== NAD+ metabolome of liver from male C57BL/6J mice given intraperitoneal nicotinamide riboside ==

Male C57BL/6J mice aged 6–8 weeks received 500 mg/kg nicotinamide riboside chloride by intraperitoneal injection daily for six days, and their livers were freeze-clamped under chloral hydrate anaesthesia. Nicotinamide riboside (NR) is a form of vitamin B3 that cells phosphorylate to nicotinamide mononucleotide (NMN) and then convert to NAD+. A targeted LC-MS/MS panel measured NAD+, its precursors, and its breakdown products.

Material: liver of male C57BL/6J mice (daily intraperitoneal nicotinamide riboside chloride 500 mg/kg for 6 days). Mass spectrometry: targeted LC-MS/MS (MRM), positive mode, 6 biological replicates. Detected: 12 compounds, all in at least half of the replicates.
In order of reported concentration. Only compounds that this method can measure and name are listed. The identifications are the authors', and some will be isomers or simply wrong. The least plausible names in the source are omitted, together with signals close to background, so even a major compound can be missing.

rank	molecule
1	NAD+
2	Nicotinamide
3	NADP+
4	Nicotinic acid adenine dinucleotide
5	ADP-ribose
6	Nicotinamide riboside
7	N1-Methyl-4-pyridone-3-carboxamide
8	N1-Methyl-2-pyridone-5-carboxamide
9	Nicotinic acid mononucleotide
10	NMN
11	1-Methylnicotinamide
12	Nicotinic acid riboside

NAD+ and nicotinamide lead the panel. Nicotinic acid adenine dinucleotide (NAAD), an intermediate classically made from nicotinic acid, ranks fourth; isotope tracing in the same study showed it can be formed from NR. The methylated and oxidized nicotinamide products MeNam, Me2PY and Me4PY, which are routes for clearing excess nicotinamide, are also detected.